Title: Fecal metabolites in rats with ANIT-induced cholestasis compared with vehicle controls (positive-ion LC-MS)

Male Sprague-Dawley rats were given alpha-naphthyl isothiocyanate (ANIT) by gavage to induce cholestasis, a condition in which bile flow from the liver to the intestine is impaired; controls received the olive-oil vehicle. Fecal pellets were profiled by untargeted reversed-phase LC-MS in positive ion mode.

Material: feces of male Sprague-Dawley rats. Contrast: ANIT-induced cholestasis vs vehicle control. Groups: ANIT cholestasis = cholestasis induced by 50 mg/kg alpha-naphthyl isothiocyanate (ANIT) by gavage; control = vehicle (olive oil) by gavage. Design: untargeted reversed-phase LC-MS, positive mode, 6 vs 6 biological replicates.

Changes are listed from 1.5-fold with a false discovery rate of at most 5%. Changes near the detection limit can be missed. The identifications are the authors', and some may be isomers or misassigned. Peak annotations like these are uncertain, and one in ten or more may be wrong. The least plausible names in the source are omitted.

Of 52 compounds compared, 3 were higher and 7 lower in “ANIT cholestasis” than in “control”.

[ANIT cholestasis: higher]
Soyasaponin I: 6.7-fold, 6/6 agree
Histidine: 2.6-fold, 6/6 agree
2-Aminobutyric acid: 2.6-fold, 6/6 agree

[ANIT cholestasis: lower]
Glycocholic acid: 36-fold, 6/6 agree
Glycodeoxycholic acid: 28-fold, 6/6 agree
Deoxycholic acid: 22-fold, 6/6 agree
Histamine: 8.2-fold, 6/6 agree
Serotonin: 6.4-fold, 6/6 agree
Cholic acid: 4-fold, 6/6 agree
Glu-Leu: 1.9-fold, 6/6 agree

Cholic acid, deoxycholic acid and their glycine conjugates are all lower in cholestatic feces, fitting reduced delivery of bile into the gut. Histamine and serotonin are also lower. Soyasaponin I, a saponin likely from soy in the chow, is higher.